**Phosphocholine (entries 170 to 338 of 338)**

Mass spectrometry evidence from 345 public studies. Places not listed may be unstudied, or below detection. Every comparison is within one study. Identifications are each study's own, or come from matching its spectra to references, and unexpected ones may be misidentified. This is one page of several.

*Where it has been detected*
primary visual cortex (Macaca fascicularis): 1 study
hemolymph (Macrobrachium rosenbergii): 1 study
hepatopancreas (Macrobrachium rosenbergii): 1 study
seed (Medicago truncatula): 1 study
acute myeloid leukemia cells (Mus musculus): 1 study
glioblastoma (Mus musculus): 1 study
chondrocytes (Mus musculus): 1 study
lung (Mus musculus with Aspergillus fumigatus): 1 study
sperm (Mus musculus): 1 study
hematopoietic stem cells (Mus musculus): 1 study
B16 cells (Mus musculus): 1 study
bone marrow-derived dendritic cells (Mus musculus): 1 study
oral squamous cell carcinoma (Mus musculus): 1 study
femur (Mus musculus): 1 study
heart left ventricle (Mus musculus): 1 study
group 2 innate lymphoid cells (Mus musculus): 1 study
feces (Mus musculus with Rhizopus microsporus): 1 study
RAW264.7 cells (Mus musculus): 1 study
hepatocellular carcinoma (Mus musculus): 1 study
jejunum (Mus musculus): 1 study
BV-2 cells (Mus musculus): 1 study
MSIE cells (Mus musculus): 1 study
MC3T3-E1 cells (Mus musculus): 1 study
subcutaneous adipose tissue (Mus musculus): 1 study
intestinal contents (Mus musculus): 1 study
lung (Mus musculus): 1 study
proximal tubular epithelial cells (Mus musculus): 1 study
stomach (Mus musculus): 1 study
colon contents (Mus musculus): 1 study
lens (Mus musculus): 1 study
lens fiber cells (Mus musculus): 1 study
epididymal white adipose tissue (Mus musculus): 1 study
skeletal muscle (Mus musculus): 1 study
visceral white adipose tissue (Mus musculus): 1 study
CD8-positive T cells (Mus musculus): 1 study
forebrain (Mus musculus with Toxoplasma gondii): 1 study
embryonic stem cells (Mus musculus): 1 study
prostate (Mus musculus): 1 study
placenta (Mus musculus): 1 study
fetal serum (Mus musculus): 1 study
entorhinal cortex (Mus musculus): 1 study
primary visual cortex (Mus musculus): 1 study
embryonic fibroblasts (Mus musculus): 1 study
peritoneal macrophages (Mus musculus): 1 study
striatum (Mus musculus): 1 study
bone marrow stromal cells (Mus musculus): 1 study
bone marrow monocytes (Mus musculus): 1 study
Hoxb8-ER immortalized myeloid progenitors (Mus musculus): 1 study
leaf (Nicotiana tabacum): 1 study
root (Nicotiana tabacum): 1 study
liver (Oncorhynchus mykiss): 1 study
aortic valve (Oryctolagus cuniculus): 1 study
longissimus dorsi muscle (Oryctolagus cuniculus): 1 study
rumen fluid (Ovis aries): 1 study
longissimus dorsi muscle (Ovis aries): 1 study
rhizome (Paris polyphylla): 1 study
mycelium (Penicillium italicum): 1 study
mycelium (Pholiota adiposa): 1 study
leaf (Piper sarmentosum): 1 study
flower (Piper sarmentosum): 1 study
fruit (Piper sarmentosum): 1 study
root (Piper sarmentosum): 1 study
stem (Piper sarmentosum): 1 study
hemolymph (Plagiodera versicolora): 1 study
cecal content (Rattus norvegicus): 1 study
feces (Rattus norvegicus): 1 study
kidney (Rattus norvegicus): 1 study
trigeminal nucleus caudalis (Rattus norvegicus): 1 study
blood plasma (Rattus norvegicus): 1 study
left ventricle (Rattus norvegicus): 1 study
INS-1 cells (Rattus norvegicus): 1 study
CTX TNA2 cells (Rattus norvegicus): 1 study
NRK-49F cells (Rattus norvegicus): 1 study
callus (Rhododendron bailiense): 1 study
cultured cells (Saccharomyces cerevisiae): 1 study
bark (Salix integra): 1 study
bark (Salix miyabeana): 1 study
flower (Salix songarica): 1 study
bark (Salix × jiangsuensis): 1 study
intestine (Seriola dumerili): 1 study
liver (Silurus meridionalis): 1 study
fruit (Solanum lycopersicum): 1 study
cultured cells (Staphylococcus aureus): 1 study
cultured cells (Streptococcus pneumoniae): 1 study
choanosome (Stryphnus fortis): 1 study
biceps femoris muscle (Sus scrofa): 1 study
jejunum (Sus scrofa): 1 study
longissimus dorsi muscle (Sus scrofa): 1 study
heart (Sus scrofa): 1 study
immature Sertoli cells (Sus scrofa): 1 study
ileum (Sus scrofa): 1 study
pupa (Telenomus remus): 1 study
larva (Thitarodes xiaojinensis): 1 study
leaf (Triticum aestivum): 1 study
grain (Triticum aestivum): 1 study
seed (Vicia faba): 1 study
cane (Vitis vinifera): 1 study
leaf (Vitis vinifera): 1 study
leaf (Zea mays): 1 study
compost (microbial community with Agaricus bisporus): 1 study
supragingival dental plaque (microbial community with Homo sapiens): 1 study
hindgut (microbial community with Bombus terrestris): 1 study

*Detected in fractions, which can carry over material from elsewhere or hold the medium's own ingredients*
duodenum, mucus (Camelus bactrianus): 1 study
jejunum, mucus (Camelus bactrianus): 1 study
flower, culture medium (Dendrobium officinale): 1 study
cultured cells, culture medium (Enterococcus faecalis): 1 study
cultured cells, culture medium (Enterococcus faecium): 1 study
culture medium (Escherichia coli): 1 study
PANC-1 cells, culture medium (Homo sapiens): 1 study
cultured cells, culture medium (Klebsiella aerogenes): 1 study
cultured cells, culture medium (Lacticaseibacillus rhamnosus): 1 study
cultured cells, culture medium (Morganella morganii): 1 study
MSIE cells, culture medium (Mus musculus): 1 study
root, root exudates (Musa acuminata): 1 study
cultured cells, culture medium (Proteus mirabilis): 1 study
cultured cells, culture medium (Providencia stuartii): 1 study
cultured cells, culture medium (Saccharomyces cerevisiae): 1 study
cultured cells, culture medium (Saccharomyces cerevisiae with Weissella confusa): 1 study
cultured cells, culture medium (Staphylococcus aureus): 1 study
culture medium (Trypanosoma congolense): 1 study
cultured cells, culture medium (Weissella confusa): 1 study

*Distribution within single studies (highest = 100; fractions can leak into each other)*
Camelus bactrianus: duodenum mucus 100, ileum mucus 2, jejunum mucus 1

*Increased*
L. rhamnosus GG vs saline, on high-choline diet, in serum of male ApoE-/- mice fed a high-choline diet: 4.8x (n=3)
fluoromethylcholine prodrug nanoparticles vs saline, on high-choline diet, in serum of male ApoE-/- mice fed a high-choline diet: 4.1x (n=3)
nano-functionalized LGG (PDMF@LGG) vs saline, on high-choline diet, in serum of male ApoE-/- mice fed a high-choline diet: 6.4x (n=3)
high-fat diet vs control diet, both Hi-MYC, in blood serum of 24-week-old FVB mice: 2.8x (n=6)
light (14 h light/10 h dark, 40 days) vs continuous darkness, in seedling-derived callus of Rhododendron bailiense: 1.8x (n=6)
Charles River (hyperparasitemia-susceptible) vs Jackson (resistant) vendor mice, in cecal content of 7-week-old female C57BL/6 mice: 4.5x (n=6)
deeper than 1000 m (Labrador Sea Water) vs shallower than 1000 m (Irminger Current), in choanosome of the deep-sea sponge Geodia barretti from the Davis Strait: 15x (n=5)
maternal AgTL2 knockdown vs dsGFP control, embryos at 36-38 h after laying, in embryos laid by blood-fed Anopheles gambiae females: 2.3x (n=3)
white vs full red stage, FaCMT3 mutant fruit, in fruit of cultivated strawberry (Fragaria x ananassa 'Benihoppe'): 3.4x (n=6)
black rice varieties vs brown rice varieties, in mature unmilled grains of Asian rice (Oryza sativa) varieties: 5x (n=4)
black rice varieties vs red rice varieties, in mature unmilled grains of Asian rice (Oryza sativa) varieties: 3x (n=24)
hd4 mutant vs wild type, in dehusked grain of Hassawi red rice (Oryza sativa): 2.8x (n=3)
multiplex Hd2/Hd4/Hd5/GS3/GN1a/Sd1 mutant vs wild type, in dehusked grain of Hassawi red rice (Oryza sativa): 2.2x (n=3)
loquat honey vs loquat nectar, in mature loquat (Eriobotrya japonica) honey made by honey bees vs floral nectar of loquat (Eriobotrya japonica): 1.8x (n=3)
low-dose etomidate vs control, in right hepatic lobe of mice: 2.9x (n=5)
high-dose etomidate vs control, in right hepatic lobe of mice: 2.4x (n=5)
high-fat high-sucrose diet vs low-fat low-sucrose diet, in liver of C57BL/6 mice: 1.7x (n=8)
methylation-defective PKM2 (3RK) vs wild-type PKM2, both re-expressed in PKM2 knockout cells, in human MCF-7 breast cancer cells: 1.7x (n=4)
2 mM butyrate (2 days) vs untreated, in immortalized mouse small intestinal epithelial (MSIE) cells: 1.6x (n=4)
M1 polarization with LPS ± IFN-γ (12 h) vs unpolarized, in thioglycolate-elicited peritoneal macrophages of mice, adherence-purified in culture: 2.5x (n=6)
M1 polarization with LPS ± IFN-γ (12 h) vs unpolarized, both after GABA, in thioglycolate-elicited peritoneal macrophages of mice, adherence-purified in culture: 2.1x (n=6)
200 mM NaCl vs water (1 day), in roots of Cucurbita pepo cv. Xinhu 105 seedlings: 1.7x (n=3)
45 vs 30 days after anthesis, grain cultivar QiDou No.2, in developing seeds of Vicia faba: 6x (n=6)
45 vs 30 days after anthesis, vegetable cultivar TongCanXian No.7, in developing seeds of Vicia faba: 8.5x (n=6)
cultivar Hopi Red Dye vs Golden Giant, in mature grains of Amaranthus cruentus: 2.4x (n=3)

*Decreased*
day 21 vs day 10 of experimental autoimmune myocarditis, vehicle-treated, in blood plasma of male BALB/c mice with experimental autoimmune myocarditis: 1.6x (n=6)
day of calving vs 21 days prepartum, in blood plasma of multiparous Holstein dairy cows: 1.7x (n=22)
DSS-induced colitis vs healthy control, in colon tissue of male C57BL/6 mice: 7.3x (n=6)
uric acid (6400 µmol/L, 48 h) vs MRS medium alone, in conditioned MRS medium of Lacticaseibacillus rhamnosus M2b cultures: 1.5x (n=6)
22-24 h vs 4-6 h after laying, dsGFP control embryos, in embryos laid by blood-fed Anopheles gambiae females: 2.8x (n=3)
36-38 h vs 4-6 h after laying, dsGFP control embryos, in embryos laid by blood-fed Anopheles gambiae females: 4.9x (n=3)
Rosenbergiella nectarea mono-colonization vs germ-free, in hemolymph of third-instar Plagiodera versicolora larvae: 3x (n=3)
Cx43 (GJA1) knockout vs wild type, in human iPSC-derived cardiomyocytes (day 30 of differentiation): 2.4x (n=3)
podophyllotoxin (20 mg/kg/day) vs control, in kidney of Sprague-Dawley rats: 2.2x (n=7)
cultivar Hopi Red Dye vs Golden Giant, in leaves of 2-month-old greenhouse-grown Amaranthus cruentus plants: 2.2x (n=3)
2 months old vs newborn, in ovaries of female Jining Gray goats: 2.8x (n=5)
FACS sorting vs directly pelleted, in thioglycollate-elicited peritoneal macrophages of 12-week-old C57BL/6 mice: 2x (n=5)
Hi-MYC vs wild type, both on control diet, in dorsolateral prostate lobes of 24-week-old FVB mice: 3.1x (n=6)
Hi-MYC vs wild type, both on high-fat diet, in dorsolateral prostate lobes of 24-week-old FVB mice: 2.7x (n=6)
chemical plus bio-organic fertilizer vs chemical fertilizer alone, in roots of Nicotiana tabacum plants grown in rhizoboxes: 1.6x (n=3)
40 d storage at 5 °C vs at harvest, in taproots of greenhouse-grown sugarbeet (Beta vulgaris) plants: 3x (n=6)
120 d storage at 5 °C vs at harvest, in taproots of greenhouse-grown sugarbeet (Beta vulgaris) plants: 6x (n=6)
40 d storage at 12 °C vs at harvest, in taproots of greenhouse-grown sugarbeet (Beta vulgaris) plants: 6.1x (n=6)
120 d storage at 12 °C vs at harvest, in taproots of greenhouse-grown sugarbeet (Beta vulgaris) plants: 12x (n=6)
storage at 12 °C vs 5 °C, both for 120 d, in taproots of greenhouse-grown sugarbeet (Beta vulgaris) plants: 1.8x (n=6)

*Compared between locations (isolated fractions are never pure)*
ileal vs duodenal Peyer's patches, in Camelus bactrianus mucus: 29x lower (n=6)
jejunal vs duodenal Peyer's patches, in Camelus bactrianus mucus: 46x lower (n=6)